# Tunicamycin versus solvent control in roots of Arabidopsis ire1a ire1b seedlings complemented with IRE1A: negative-ion lipids

An Arabidopsis ire1a ire1b double mutant carrying a wild-type copy of IRE1A was grown for 14 days on medium with 100 ng/ml tunicamycin or with DMSO alone. Tunicamycin blocks N-linked glycosylation and causes ER stress. Restoring only IRE1A lets this line show what that isoform contributes to the unfolded protein response. Root lipids were profiled by reverse-phase LC-MS in negative-ion mode.

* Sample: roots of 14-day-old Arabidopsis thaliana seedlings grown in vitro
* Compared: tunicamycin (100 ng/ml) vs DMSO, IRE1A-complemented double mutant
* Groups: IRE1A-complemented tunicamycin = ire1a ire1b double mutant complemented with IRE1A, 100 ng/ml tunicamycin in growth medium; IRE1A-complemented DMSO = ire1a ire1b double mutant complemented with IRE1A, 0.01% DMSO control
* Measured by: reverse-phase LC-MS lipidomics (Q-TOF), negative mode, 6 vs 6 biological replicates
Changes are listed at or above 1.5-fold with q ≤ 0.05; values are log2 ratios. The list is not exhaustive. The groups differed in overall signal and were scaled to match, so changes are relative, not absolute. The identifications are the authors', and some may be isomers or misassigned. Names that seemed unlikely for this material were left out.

Of 58 compounds compared, 10 were higher and 2 lower in “IRE1A-complemented tunicamycin” than in “IRE1A-complemented DMSO”.

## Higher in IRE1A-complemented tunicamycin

| compound | log2 ratio | same direction in |
| --- | --- | --- |
| PG 16:0_18:1 | +2.2 | 6/6 |
| LPE 18:2 | +1.9 | 6/6 |
| PE 18:0_18:2 | +1.3 | 6/6 |
| PE 18:0_18:3 | +1.1 | 6/6 |
| PE 16:0_18:2 | +1.0 | 6/6 |
| PG 16:0_18:3 | +1.0 | 6/6 |
| PE 16:0_18:3 | +0.9 | 6/6 |
| PE 18:2_18:2 | +0.8 | 6/6 |
| PE 18:3_18:3 | +0.8 | 6/6 |
| PE 18:2_18:3 | +0.8 | 6/6 |

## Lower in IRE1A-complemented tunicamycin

| compound | log2 ratio | same direction in |
| --- | --- | --- |
| Tetracosyl p-coumarate | -0.7 | 6/6 |
| MGDG 16:2_18:3 | -0.7 | 5/6 |

Tunicamycin raises PG 16:0_18:1, LPE 18:2 and a series of phosphatidylethanolamines, with the saturated-chain species changing most. Decreases include tetracosyl p-coumarate, a root wax ester, and the galactolipid MGDG 16:2_18:3.